## Positive-mode lipids of uninfected Emiliania huxleyi BOF92 cultures

Emiliania huxleyi is a marine coccolithophore whose blooms are often terminated by the lytic DNA virus EhV. Exponentially growing strain BOF92 cultures were harvested at the moment of inoculation with EhV99B1, before infection took effect. Their lipids were profiled by reverse-phase liquid chromatography–mass spectrometry in positive ion mode, which captures neutral glycerolipids (diacyl- and triacylglycerols), galactolipids and phosphatidylcholines.

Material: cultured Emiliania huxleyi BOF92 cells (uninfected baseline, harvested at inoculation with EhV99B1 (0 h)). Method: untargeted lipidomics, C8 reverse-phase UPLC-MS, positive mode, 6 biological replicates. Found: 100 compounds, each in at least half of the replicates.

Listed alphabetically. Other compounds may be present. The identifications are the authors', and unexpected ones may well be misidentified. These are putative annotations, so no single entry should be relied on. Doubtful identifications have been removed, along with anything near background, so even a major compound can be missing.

- DG 14:0_18:1
- DG 14:0_18:2
- DG 14:0_22:6
- DG 16:0_16:0
- DG 16:0_22:6
- DG 16:1_18:1
- DG 18:1_18:2
- DG 18:1_22:6
- DG 18:2_18:2
- DG 18:2_18:3
- DG 18:2_18:4
- DG 18:2_22:6
- DG 18:3_18:3
- DG 18:3_18:4
- DG 18:4_18:4
- DG 18:4_22:6
- DG 22:6_22:6
- MGDG 14:0_16:1
- MGDG 14:0_18:1
- MGDG 14:0_18:2
- MGDG 14:0_18:3
- MGDG 14:0_18:4
- MGDG 14:0_18:5
- MGDG 14:0_22:6
- MGDG 16:1_18:5
- MGDG 18:1_18:3
- MGDG 18:1_18:4
- MGDG 18:3_22:6
- MGDG 18:4_18:4
- MGDG 18:4_18:5
- MGDG 18:4_22:6
- MGDG 18:5_22:6
- MGDG 22:5_22:6
- MGDG 22:6_22:6
- PC 14:0_16:0
- PC 16:0_16:0
- PC 16:0_16:1
- PC 16:0_18:1
- PC 16:0_18:2
- PC 16:0_22:6
- PC 18:1_18:2
- PC 18:1_22:6
- PC 18:2_18:3
- PC 18:2_22:6
- PC 18:3_22:6
- PC 18:4_22:6
- PC 20:5_22:6
- PC 22:6_22:6
- TG 14:0_14:0_18:1
- TG 14:0_14:0_18:3
- TG 14:0_14:0_18:4
- TG 14:0_14:0_22:6
- TG 14:0_16:0_18:1
- TG 14:0_16:0_22:6
- TG 14:0_16:1_16:1
- TG 14:0_16:1_22:6
- TG 14:0_18:1_18:2
- TG 14:0_18:1_18:3
- TG 14:0_18:2_18:3
- TG 14:0_18:2_18:4
- TG 14:0_18:2_22:6
- TG 14:0_18:3_18:4
- TG 14:0_18:4_18:4
- TG 14:0_22:6_22:6
- TG 16:0_16:0_16:0
- TG 16:0_16:0_18:1
- TG 16:0_16:1_16:1
- TG 16:0_16:1_18:1
- TG 16:0_18:1_18:1
- TG 16:0_18:1_18:2
- TG 16:0_18:1_18:3
- TG 16:0_18:1_18:4
- TG 16:0_18:1_22:6
- TG 16:0_18:3_22:6
- TG 16:0_18:4_22:6
- TG 16:0_22:6_22:6
- TG 16:1_16:1_16:1
- TG 16:1_18:1_22:6
- TG 16:1_18:4_18:4
- TG 16:1_18:4_22:6
- TG 18:1_18:1_18:1
- TG 18:1_18:1_18:2
- TG 18:1_18:1_22:6
- TG 18:1_18:2_18:2
- TG 18:1_18:2_18:4
- TG 18:1_18:3_22:6
- TG 18:1_18:4_20:5
- TG 18:1_18:4_22:6
- TG 18:1_22:6_22:6
- TG 18:2_18:4_18:4
- TG 18:2_18:4_22:6
- TG 18:2_22:6_22:6
- TG 18:3_18:3_18:3
- TG 18:3_18:3_22:6
- TG 18:3_18:4_18:4
- TG 18:3_18:4_22:6
- TG 18:3_22:6_22:6
- TG 18:4_18:4_22:6
- TG 18:4_20:5_22:6
- TG 22:6_22:6_22:6

Monogalactosyldiacylglycerols, the main chloroplast membrane lipids, often carry 18:4 and 18:5 chains, and 18:5 is a hallmark of haptophyte and dinoflagellate plastids. Many triacylglycerols combine myristic acid (14:0) with docosahexaenoic acid (22:6), both prominent fatty acids in this alga.